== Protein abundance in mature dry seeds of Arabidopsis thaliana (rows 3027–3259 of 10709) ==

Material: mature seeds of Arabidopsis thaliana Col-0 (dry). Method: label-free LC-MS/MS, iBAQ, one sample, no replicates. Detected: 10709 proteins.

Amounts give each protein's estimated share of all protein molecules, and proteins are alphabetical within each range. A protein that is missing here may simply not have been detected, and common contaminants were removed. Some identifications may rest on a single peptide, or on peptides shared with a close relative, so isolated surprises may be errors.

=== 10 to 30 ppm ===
4-coumarate--CoA ligase 1 (4CL1); OPC-6:CoA ligase (4CLL4); ACT domain-containing protein ACR11 (ACR11); ACT domain-containing protein ACR12 (ACR12); Actin-depolymerizing factor 10 (ADF10); ATPase 10, plasma membrane-type (AHA10); ATPase 11, plasma membrane-type (AHA11); PHD finger protein ALFIN-LIKE 3 (AL3); Amidase 1 (AMI1); Glucose-1-phosphate adenylyltransferase large subunit 2, chloroplastic (APL2); ADP-ribosylation factor-like protein 8a (ARL8A); Asparagine synthetase [glutamine-hydrolyzing] 2 (ASN2); Uncharacterized protein At1g02080 (At1g02080); (thale cress) hypothetical protein (At1g09150); Protein SDA1 (At1g13160); Small ribosomal subunit protein uS15c (At1g15810); At1g16790 (At1g16790); Putative methyltransferase At1g22800, mitochondrial (At1g22800); Tyrosine--tRNA ligase 2, cytoplasmic (At1g28350); TMPIT-like protein (At1g33230); Alpha-1,6-mannosyl-glycoprotein 2-beta-N-acetylglucosaminyltransferase (At1g45150); (thale cress) hypothetical protein (At1g48750); Heat-inducible transcription repressor (DUF639) (At1g48840); FAD/NAD(P)-binding oxidoreductase family protein (At1g57770).
Glucan endo-1,3-beta-glucosidase 8 (At1g64760); Uncharacterized protein (At1g66080); AR401 (At1g66680); Uncharacterized protein (At1g67920); (thale cress) hypothetical protein (At1g69340); Uncharacterized protein (At1g70650); AT1G74910; Sugar transporter ERD6-like 6 (At1g75220); Uncharacterized methyltransferase At1g78140, chloroplastic (At1g78140); (thale cress) hypothetical protein (At1g78150); CobW C-terminal domain-containing protein (At1g80480); Damage-control phosphatase At2g17340 (At2g17340); Uncharacterized protein (At2g21385); Hydroxyacylglutathione hydrolase 2, mitochondrial (At2g31350); Arginine biosynthesis bifunctional protein ArgJ, chloroplastic (At2g37500); Uncharacterized protein At2g38770 (At2g38770); AT2G40316; Endochitinase At2g43590 (At2g43590); Translation initiation factor eIF2B subunit beta (At3g07300); (thale cress) hypothetical protein (At3g07640); ARM repeat superfamily protein (At3g08943); Zinc finger CCCH domain-containing protein 36 (At3g12130); AT3g14560/MIE1_6 (At3g14560); Defensin-like protein 47 (At3g16895).
Cell differentiation protein RCD1 homolog (At3g20800); Pyridoxamine 5'-phosphate oxidase family protein (At3g21140); Clavaminate synthase-like protein At3g21360 (At3g21360); DnaJ (DUF3353) (At3g51140); AT3G51610; AT3g52570/F22O6_50 (At3g52570); Nicastrin (At3g52640/At3g52650); AT3G54200; beta-galactosidase (At3g54440); At3g55600 (At3g55600); Phosphoglycerate mutase family protein (At3g60450); Plant/protein (At3g61870); Uncharacterized protein AT4g09520 (At4g09520); AT4G15020; Uncharacterized protein At4g19880 (At4g19880); Vesicle transport protein (At4g26550); (thale cress) hypothetical protein (At4g29480); ATPase b'-subunit (At4g32260); Pantothenate kinase (At4g35360); RNA-binding (RRM/RBD/RNP motifs) family protein (At4g35785); At5g02050 (At5g02050); AT5g05220/K18I23_2 (At5g05220); Uncharacterized protein (At5g05965); non-specific serine/threonine protein kinase (At5g08160).
ER membrane protein complex subunit 4 (At5g10780); Uncharacterized protein (At5g19050); Peptidyl-prolyl cis-trans isomerase G (At5g22280); Uncharacterized protein At5g24710 (At5g24710); (thale cress) hypothetical protein (At5g27760); Uncharacterized protein (At5g28740); AT5g42220/K5J14_2 (At5g42220); DUF3700 domain-containing protein (At5g43830); GDSL esterase/lipase At5g45670 (At5g45670); DUF4408 domain-containing protein (At5g54300); AT5G54870; KH domain-containing protein At5g56140 (At5g56140); AT5G57460 protein (At5g57460); AT5g58110/k21l19_90 (At5g58110); AT5G58740; Probable sphingolipid transporter spinster homolog 2 (At5g64500); Probable protein phosphatase 2C 80 (At5g66720); ATARFC1; Autophagy-related protein 18a (ATG18A); Serine/threonine-protein kinase ATG1b (ATG1B); Autophagy-related protein 8a (ATG8A); NEDD8-activating enzyme E1 regulatory subunit AXR1 (AXR1); Beta-amylase 1, chloroplastic (BAM1); Beta carbonic anhydrase 5, chloroplastic (BCA5).
Branched-chain-amino-acid aminotransferase 3, chloroplastic (BCAT3); Bax inhibitor 1 (BI-1); Protein BOLA4, chloroplastic/mitochondrial (BOLA4); Serine/threonine-protein phosphatase BSL2 (BSL2); Mitotic checkpoint protein BUB3.1 (BUB3.1); Chaperone protein dnaJ 50 (C50); Cinnamyl alcohol dehydrogenase 8 (CAD8); Protein C2-DOMAIN ABA-RELATED 11 (CAR11); CBBY-like protein (CBBY); CBS domain-containing protein CBSX2, chloroplastic (CBSX2); Cell division cycle 5-like protein (CDC5); ISWI chromatin-remodeling complex ATPase CHR11 (CHR11); 3-hydroxyisobutyryl-CoA hydrolase 1 (CHY1); Protein CLMP1 (CLMP1); ATP-dependent Clp protease ATP-binding subunit CLPT1, chloroplastic (CLPT1); Protein CROWDED NUCLEI 3 (CRWN3); Cellulose synthase-like protein E1 (CSLE1); Chloroplast stem-loop binding protein of 41 kDa a, chloroplastic (CSP41A); Cullin-1 (CUL1); Peptidyl-prolyl cis-trans isomerase CYP19-2 (CYP19-2); Peptidyl-prolyl cis-trans isomerase CYP57 (CYP57); CYP702A6; Cytochrome P450 708A2 (CYP708A2); Cytochrome P450 714A1 (CYP714A1).
Cytochrome P450 71B14 (CYP71B14); Cytochrome P450 71B5 (CYP71B5); Flavonoid 3'-monooxygenase (CYP75B1); Protease Do-like 5, chloroplastic (DEGP5); 4-hydroxy-tetrahydrodipicolinate synthase 2, chloroplastic (DHDPS2); 1,4-dihydroxy-2-naphthoyl-CoA thioesterase 2 (DHNAT2); 3-dehydroquinate synthase, chloroplastic (DHQS); Developmentally-regulated G-protein 1 (DRG1); Protein DETOXIFICATION 41 (DTX41); 1-deoxy-D-xylulose 5-phosphate reductoisomerase, chloroplastic (DXR); YTH domain-containing protein ECT4 (ECT4); Endonuclease 4 (ENDO4); Expansin-A1 (EXPA1); CAAX prenyl protease 1 homolog (FACE1); Farnesylcysteine lyase (FCLY); Ferredoxin-3, chloroplastic (FD3); Ferritin-3, chloroplastic (FER3); Bifunctional riboflavin kinase/FMN phosphatase (FHY); Fasciclin-like arabinogalactan protein 2 (FLA2); Dihydroneopterin aldolase 2 (FOLB2); Bifunctional protein FolD 1, mitochondrial (FOLD1); FT-interacting protein 3 (FTIP3); Glutamate decarboxylase 2 (GAD2); Gamma-glutamyl hydrolase 2 (GGH2).
Glutathione hydrolase 2 (GGT2); GDSL esterase/lipase 6 (GLIP6); Golgi SNAP receptor complex member 1-2 (GOS12); Probable L-gulonolactone oxidase 6 (GULLO6); DNA gyrase subunit B, mitochondrial (GYRBM); Heavy metal-associated isoprenylated plant protein 26 (HIPP26); ERAD-associated E3 ubiquitin-protein ligase component HRD3A (HRD3A); Protein phosphatase inhibitor 2 (I-2); Probably inactive leucine-rich repeat receptor-like protein kinase IMK2 (IMK2); Importin subunit alpha-4 (IMPA4); Isoamylase 3, chloroplastic (ISA3); Jacalin-related lectin 20 (JAL20); Protein KAKU4 (KAKU4); Kinesin-like protein KIN-7F (KIN7F); 3-methyl-2-oxobutanoate hydroxymethyltransferase 1, mitochondrial (KPHMT1); La protein 1 (LA1); Protein LIFEGUARD 3 (LFG3); Extradiol ring-cleavage dioxygenase (LIGB); 1-acyl-sn-glycerol-3-phosphate acyltransferase 2 (LPAT2); Phosphoglucan phosphatase LSF1, chloroplastic (LSF1); Methionine aminopeptidase 1A (MAP1A); Methylesterase 8 (MES8); Adrenodoxin-like protein 2, mitochondrial (MFDX2); NDR1/HIN1-like protein 2 (NHL2).
Nicotinamidase 1 (NIC1); NADPH:quinone oxidoreductase (NQR); Nuclear pore complex protein NUP155 (NUP155); Nuclear pore complex protein NUP54 (NUP54); Nuclear pore complex protein NUP58 (NUP58); Nuclear pore complex protein NUP93A (NUP93A); Probable prolyl 4-hydroxylase 10 (P4H10); Proteasome activator subunit 4 (PA200); Polyadenylate-binding protein 2 (PABN2); Pterin-4-alpha-carbinolamine dehydratase 2, mitochondrial (PDL2); RNA-binding KH domain-containing protein PEPPER (PEP); Leucine-rich repeat receptor-like protein kinase PEPR1 (PEPR1); Peroxisome biogenesis protein 7 (PEX7); Protein pleiotropic regulatory locus 1 (PRL1); Plant UBX domain-containing protein 4 (PUX4); GPN-loop GTPase QQT2 (QQT2); Ras-related protein RABA2c (RABA2C); Ras-related protein RABA5b (RABA5B); Ras-related protein RABH1c (RABH1C); Small ribosomal subunit protein RACK1x (RACK1C); Probable ubiquitin receptor RAD23a (RAD23A); Ran-binding protein 1 homolog b (RANBP1B); Glycine-rich RNA-binding protein 3, mitochondrial (RBG3); Ferredoxin--NADP reductase, root isozyme 2, chloroplastic (RFNR2).
DEAD-box ATP-dependent RNA helicase 6 (RH6); Large ribosomal subunit protein uL15c (RPL15); Large ribosomal subunit protein uL23cz/uL23cy (rpl23-A); Small ribosomal subunit protein eS12z (RPS12A); Small ribosomal subunit protein uS13c (RPS13); Small ribosomal subunit protein eS4x (RPS4D); Subtilisin-like protease SBT1.3 (SBT1.3); Scarecrow-like protein 5 (SCL5); Serine hydroxymethyltransferase 3, chloroplastic (SHM3); SKP1-like protein 1B (SKP1B); Structural maintenance of chromosomes protein 3 (SMC3); 24-methylenesterol C-methyltransferase 2 (SMT2); Probable sucrose-phosphatase 3b (SPP3B); Protein STRICTOSIDINE SYNTHASE-LIKE 3 (SSL3); Protein STRICTOSIDINE SYNTHASE-LIKE 7 (SSL7); Protein STABILIZED1 (STA1); Protein SWOLLEN 1 (SWO1); Asparagine--tRNA ligase, cytoplasmic 3 (SYNC3); Syntaxin-32 (SYP32); TBL38; Protein TRIGALACTOSYLDIACYLGLYCEROL 5, chloroplastic (TGD5); Protein TIC 22-like, chloroplastic (TIC22L); TOM1-like protein 5 (TOL5); TOM1-like protein 6 (TOL6).
Tobamovirus multiplication protein 2A (TOM2A); Protein TPLATE (TPLATE); Topless-related protein 2 (TPR2); Probable alpha,alpha-trehalose-phosphate synthase [UDP-forming] 11 (TPS11); Probable alpha,alpha-trehalose-phosphate synthase [UDP-forming] 7 (TPS7); Tryptophan synthase alpha chain, chloroplastic (TSA1); UDP-glucose 4-epimerase 4 (UGE4); UDP-glycosyltransferase 73C3 (UGT73C3); Sterol 3-beta-glucosyltransferase UGT80A2 (UGT80A2); UDP-glycosyltransferase 85A5 (UGT85A5); Probable UMP-CMP kinase 1 (UMK1); Urease (URE); UDP-glucuronic acid decarboxylase 5 (UXS5); Vesicle-associated membrane protein 714 (VAMP714); Villin-4 (VLN4); Vacuolar protein sorting-associated protein 9A (VPS9A); Protein YIP4b (YIP4B).